# Metabolites detected in spent culture medium of human IVF blastocysts (positive-ion LC-MS)

Individually cultured human embryos from IVF or ICSI treatment were kept in a commercial single-step medium containing human serum albumin under paraffin oil. The spent medium left after blastocyst transfer was analysed by untargeted reversed-phase liquid chromatography–mass spectrometry in positive ion mode. Spent medium is dominated by the ingredients of the fresh medium, and the embryo's uptake and secretion modify it only slightly. The list pools media from embryos with and without later pregnancy or live birth.

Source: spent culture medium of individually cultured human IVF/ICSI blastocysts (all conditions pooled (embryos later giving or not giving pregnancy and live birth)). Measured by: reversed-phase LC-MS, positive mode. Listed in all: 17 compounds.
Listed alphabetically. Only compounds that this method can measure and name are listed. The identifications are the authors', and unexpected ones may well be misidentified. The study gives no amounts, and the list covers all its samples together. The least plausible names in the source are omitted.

Ala-Gln
Ala-Pro
Arginine
Aspartic acid
Choline
Cystine
Glutamic acid
Histidine
Isoleucine
Lysine
Methionine
Methionine sulfoxide
Phenylalanine
Proline
Pyroglutamic acid
Threonine
Valine

The positive-mode names are mostly amino acids that embryo culture media supply, together with cystine and choline. Ala-Gln is a stabilised glutamine dipeptide commonly added to media, while pyroglutamic acid can form spontaneously from glutamine or glutamate. Methionine sulfoxide is an oxidation product of methionine that can arise during culture or sample handling.